Metabolites in human ciPTEC-14.4 proximal tubule epithelial cells grown in serum-containing medium

ciPTEC-14.4 is a conditionally immortalized human kidney proximal tubule epithelial cell line, used as an in vitro model of the tubule segment most vulnerable to ischemic injury. These untreated (sham) cells were kept in their usual serum-containing medium under normal oxygen. Their polar metabolites were extracted and measured by hydrophilic-interaction LC-MS against a panel of authentic standards.

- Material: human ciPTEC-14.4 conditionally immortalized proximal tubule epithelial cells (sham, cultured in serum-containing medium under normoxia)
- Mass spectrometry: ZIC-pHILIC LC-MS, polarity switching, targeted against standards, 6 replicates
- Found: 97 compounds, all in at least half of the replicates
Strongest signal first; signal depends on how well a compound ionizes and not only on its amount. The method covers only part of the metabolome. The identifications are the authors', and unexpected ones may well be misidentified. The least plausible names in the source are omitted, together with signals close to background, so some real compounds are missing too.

rank	molecule	detected_in
1	Proline	6/6
2	Glutamine	6/6
3	Glutamic acid	6/6
4	Carnitine	6/6
5	Creatine	6/6
6	Isoleucine	6/6
7	Valine	6/6
8	Threonine	6/6
9	Arginine	6/6
10	Lactic acid	6/6
11	Phenylalanine	6/6
12	Histidine	6/6
13	Methionine	6/6
14	Leucine	6/6
15	Creatinine	6/6
16	Glutathione	6/6
17	CAR 2:0	6/6
18	Malic acid	6/6
19	beta-Alanine	6/6
20	Tyrosine	6/6
21	Lysine	6/6
22	2-Oxoglutaric acid	6/6
23	Tryptophan	6/6
24	Aspartic acid	6/6
25	Serine	6/6
26	Palmitic acid	6/6
27	Glycine	6/6
28	Nicotinamide	6/6
29	Hypoxanthine	6/6
30	Citrulline	6/6
31	Glucose	6/6
32	Ornithine	6/6
33	cis-Aconitic acid	6/6
34	NAD+	6/6
35	Adenosine	6/6
36	Ophthalmic acid	6/6
37	Asparagine	6/6
38	ATP	6/6
39	Dihydroxyacetone phosphate	6/6
40	UDP-N-acetylglucosamine	6/6
41	ADP	6/6
42	CAR 4:0	6/6
43	Glyceraldehyde 3-phosphate	6/6
44	S-Adenosylhomocysteine	6/6
45	Glucosamine	6/6
46	Inosine	6/6
47	Oxaloacetic acid	6/6
48	NADH	6/6
49	Fructose 1,6-bisphosphate	6/6
50	Pyruvic acid	6/6
51	Succinic acid	6/6
52	UTP	6/6
53	N-Acetylglucosamine	6/6
54	Adenine	6/6
55	N-Acetylglutamic acid	6/6
56	UDP	6/6
57	AMP	6/6
58	Cytidine	6/6
59	Glycerol	6/6
60	2-Phosphoglyceric acid	6/6
61	Glycerol 3-phosphate	6/6
62	Cystine	6/6
63	Phosphoenolpyruvic acid	6/6
64	Glucose 6-phosphate	6/6
65	Ribulose 5-phosphate	6/6
66	CAR 6:0	6/6
67	UMP	6/6
68	CAR 16:0	6/6
69	CAR 18:1	6/6
70	GDP	6/6
71	Erythrose 4-phosphate	6/6
72	GTP	6/6
73	S-Adenosylmethionine	6/6
74	Hexose phosphate	6/6
75	IMP	6/6
76	CAR 18:0	6/6
77	CTP	6/6
78	N-Acetylglucosamine 6-phosphate	6/6
79	CDP	6/6
80	GMP	6/6
81	CAR 14:0	6/6
82	Glutathione disulfide	6/6
83	NADPH	6/6
84	NADP+	6/6
85	Guanine	6/6
86	Argininosuccinic acid	6/6
87	Uridine	6/6
88	Carbamoylaspartic acid	6/6
89	FAD	6/6
90	Thymidine	6/6
91	Sedoheptulose 7-phosphate	6/6
92	Acetoacetic acid	6/6
93	Deoxyuridine	6/6
94	Guanosine	6/6
95	Acetyl-CoA	6/6
96	Orotic acid	6/6
97	Dihydroorotic acid	4/6

Free amino acids lead the list, with proline, glutamine and glutamate highest, followed by carnitine and creatine. Glycolytic and nucleotide intermediates, cofactors such as NAD+ and ATP, and short- and long-chain acylcarnitines are detected at lower signal.